**Metabolites in uninjured axolotl forelimb tissue**

The distal 1 mm of intact forelimbs from juvenile axolotls (Ambystoma mexicanum) was frozen, ground and extracted with cold acidified methanol–water. The extract was profiled by untargeted reverse-phase liquid chromatography–mass spectrometry in positive and negative ion modes. The limb was sampled as a baseline for a study of metabolic changes during limb regeneration, which axolotls achieve by forming a blastema of progenitor cells at the amputation site.

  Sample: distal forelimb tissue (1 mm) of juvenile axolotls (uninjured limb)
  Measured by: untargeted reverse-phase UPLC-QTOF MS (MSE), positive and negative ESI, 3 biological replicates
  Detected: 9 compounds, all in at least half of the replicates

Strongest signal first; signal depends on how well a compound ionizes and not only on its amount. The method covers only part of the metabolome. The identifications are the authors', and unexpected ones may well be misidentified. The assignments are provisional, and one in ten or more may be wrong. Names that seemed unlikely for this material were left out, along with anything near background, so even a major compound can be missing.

1. PC 16:0_18:1
2. PE 18:0_18:2
3. PE 18:1_18:2
4. PE 16:1_18:1
5. Glutathione disulfide
6. Phosphate
7. LPC 18:1
8. Riboflavin
9. Deoxycytidine

Membrane glycerophospholipids dominate the list: the phosphatidylcholine PC 16:0_18:1 leads, followed by several phosphatidylethanolamines carrying 18:1 and 18:2 chains. Glutathione disulfide, riboflavin and deoxycytidine are also detected among the small polar compounds. The sample is a whole slice of limb, so it mixes skin, muscle, connective tissue, bone and blood.